# gamma-Glu-Lys

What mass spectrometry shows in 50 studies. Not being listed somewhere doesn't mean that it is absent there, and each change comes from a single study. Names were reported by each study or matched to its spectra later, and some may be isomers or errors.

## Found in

- blood plasma (Homo sapiens) | 10 studies
- blood serum (Mus musculus) | 7 studies
- blood serum (Homo sapiens) | 6 studies
- feces (Homo sapiens) | 4 studies
- blood plasma (Mus musculus) | 3 studies
- feces (Mus musculus) | 2 studies
- brain (Mus musculus) | 2 studies
- taproot (Beta vulgaris) | 1 study
- intestinal contents (Cyprinus carpio) | 1 study
- head (Drosophila melanogaster) | 1 study
- feces (Felis catus) | 1 study
- colostrum (Homo sapiens) | 1 study
- skin (Homo sapiens) | 1 study
- patient-derived xenograft tumor (Homo sapiens with Mus musculus) | 1 study
- breast tumor (Homo sapiens) | 1 study
- glioblastoma xenograft (Homo sapiens with Mus musculus) | 1 study
- pancreas (Homo sapiens) | 1 study
- ISE6 cells (Ixodes scapularis) | 1 study
- ISE6 cells (Ixodes scapularis with Anaplasma phagocytophilum) | 1 study
- ISE6 cells (Ixodes scapularis with Borrelia burgdorferi) | 1 study
- ISE6 cells (Ixodes scapularis with Rickettsia buchneri) | 1 study
- seed (Medicago truncatula) | 1 study
- cecal contents (Mus musculus) | 1 study
- gastrocnemius muscle (Mus musculus) | 1 study
- intestine (Mus musculus) | 1 study
- epididymal white adipose tissue (Mus musculus) | 1 study
- liver (Mus musculus) | 1 study
- skeletal muscle (Mus musculus) | 1 study
- visceral white adipose tissue (Mus musculus) | 1 study
- prostate (Mus musculus) | 1 study
- placenta (Mus musculus) | 1 study
- fetal serum (Mus musculus) | 1 study
- quadriceps muscle (Mus musculus) | 1 study
- striatum (Mus musculus) | 1 study
- grain (Oryza sativa) | 1 study
- cecal content (Rattus norvegicus) | 1 study
- blood serum (Rattus norvegicus) | 1 study
- cultured cells (Saccharomyces cerevisiae) | 1 study
- blood serum (Sus scrofa) | 1 study
- heart (Sus scrofa) | 1 study

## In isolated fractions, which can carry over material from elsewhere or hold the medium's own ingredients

- MSIE cells, culture medium (Mus musculus) | 1 study

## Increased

- heads of mixed-sex adult Drosophila melanogaster on the iso31 background; redeye mutant vs iso31 control: 2.3x (n=5)

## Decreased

- blood serum of 87-week-old female C57BL/6J mice; calorie restriction (fasted overnight) vs ad libitum feeding (not fasted): 2.1x (n=8)
- blood serum of 87-week-old female C57BL/6J mice; 8 h time-restricted feeding (fasted overnight) vs ad libitum feeding (not fasted): 1.7x (n=7)
- skin biopsies from the lower leg of older human adults; acute wound edge day 1 vs unwounded skin: 1.7x (n=13)
- skin biopsies from the lower leg of older human adults; acute wound edge day 7 vs unwounded skin: 2.5x (n=13)